Metabolites in duodenal contents of control male C57BL/6 mice (negative-mode LC-MS)

Contents were scraped from a 3-cm segment of duodenum in male C57BL/6 mice that drank plain water as controls in a study of alcohol-induced bone loss. The extracts were profiled by untargeted reverse-phase LC-MS/MS in negative ion mode, which mainly detects acidic compounds such as organic acids, bile acids and fatty acids.

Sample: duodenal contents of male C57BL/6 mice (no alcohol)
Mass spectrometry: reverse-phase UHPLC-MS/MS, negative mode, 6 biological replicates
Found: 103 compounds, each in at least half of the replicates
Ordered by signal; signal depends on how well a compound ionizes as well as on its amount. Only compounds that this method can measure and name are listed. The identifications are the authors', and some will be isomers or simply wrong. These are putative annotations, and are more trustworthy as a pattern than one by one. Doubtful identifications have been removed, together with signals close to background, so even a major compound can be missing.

Taurochenodeoxycholic acid
Xanthine
Malic acid
Uric acid
Arachidonic acid
Docosahexaenoic acid
Linoleic acid
Succinic acid
LPC 18:2
Xanthosine
Citric acid
LPE 18:2
Pantothenic acid
LPE 18:0
Histidine
Methylmalonic acid
LPE 18:1
EPA
LPC 18:1
9,10-DiHOME
Picolinic acid
N-Acetylalanine
Palmitic acid
Guanosine
Chenodeoxycholic acid
3-Ureidopropionic acid
Fumaric acid
Gluconic acid
N-Acetylglutamic acid
Uridine
Taurolithocholic acid
Methylsuccinic acid
Glucose
Serine
13-HODE
Stearic acid
Asp-Glu
Fructose
Mannose 6-phosphate
cis-Aconitic acid
Mannose
2'-Deoxyinosine
Azelaic acid
Daidzein
Deoxyuridine
N-Acetylmethionine
Threonic acid
3-Hydroxy-3-methylglutaric acid
N-Acetylneuraminic acid
Thymidine
N-Acetylaspartic acid
Glyceric acid
Indoxyl sulfate
N-Acetylvaline
2-Aminoadipic acid
Ribose
CMP
UMP
Cinnamoylglycine
2-Hydroxyglutaric acid
2-Oxoglutaric acid
Isobutyrylglycine
Phosphoethanolamine
Glutaric acid
Citrulline
Raffinose
Galacturonic acid
GMP
3-Hydroxybutyric acid
Oxoadipic acid
Cystine
Hippuric acid
Bilirubin
Suberic acid
Phenylpyruvic acid
Allantoin
Pantetheine
Orotic acid
4-Pyridoxic acid
Phe-Pro
Riboflavin
2-Hydroxy-3-methylbutyric acid
Caffeic acid
Asp-Phe
beta-Muricholic acid
Quinic acid
Pimelic acid
N-Glycolylneuraminic acid
N-Acetyltyrosine
N-Acetylglucosamine
Equol
Ala-Trp
MG 18:2
Leu-Pro
Soyasaponin I
Trehalose
Lauric acid
Formononetin
Kynurenine
Pentadecanoic acid
Anserine
IMP
N-Acetylphenylalanine

The taurine-conjugated bile acid taurochenodeoxycholic acid ranks first, reflecting bile entering the duodenum. It is followed by the purine breakdown products xanthine and uric acid and by citric-acid-cycle acids such as malic and succinic acid. Soy-derived isoflavones and saponins (daidzein, formononetin, soyasaponin I) most likely come from the chow; equol is a bacterial product of daidzein.